Title: Metabolites named in mouse serum by negative-mode LC-MS, uninfected and Toxoplasma gondii-infected BALB/c mice

Serum was taken from female BALB/c mice that were either mock-infected or infected by mouth with cysts of the type II Pru strain of Toxoplasma gondii, and collected 7, 14 and 21 days later. Toxoplasma gondii is an intracellular protozoan parasite that spreads through the host and in type II strains settles into a chronic infection with tissue cysts. The serum was deproteinized with acetonitrile–water and surveyed by untargeted reverse-phase LC-MS in negative ionization mode. Metabolites were named by accurate mass matched against public databases, so identities are putative.

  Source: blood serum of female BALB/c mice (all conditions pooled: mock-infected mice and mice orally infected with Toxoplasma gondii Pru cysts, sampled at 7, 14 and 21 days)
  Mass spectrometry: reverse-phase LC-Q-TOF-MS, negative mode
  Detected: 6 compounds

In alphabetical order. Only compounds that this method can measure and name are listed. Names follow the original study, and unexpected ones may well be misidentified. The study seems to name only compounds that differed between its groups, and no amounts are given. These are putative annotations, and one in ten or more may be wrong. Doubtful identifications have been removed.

  Arachidonic acid
  Cytidine
  FA 20:3
  Leucine
  N-Acetyltryptophan
  Tyrosine

This is an unranked list of names reported across all groups, with no amounts. It combines amino acids (leucine, which is essential, and tyrosine), a nucleoside (cytidine), a tryptophan derivative and long-chain polyunsaturated fatty acids, including arachidonic acid, the precursor of eicosanoids.